**Nicotianoside VIIb**

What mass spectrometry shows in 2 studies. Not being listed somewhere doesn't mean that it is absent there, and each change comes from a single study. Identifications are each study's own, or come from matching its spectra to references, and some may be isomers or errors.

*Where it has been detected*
* leaf (Nicotiana attenuata) | 1 study
* shoot (Nicotiana tabacum) | 1 study

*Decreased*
* leaves of 42-day-old elongated Nicotiana attenuata plants; GGPPS silencing vs wild type: 1.7-fold (n=5)
* leaves of 42-day-old elongated Nicotiana attenuata plants; UGT91T1 silencing vs wild type: 9.4-fold (n=5)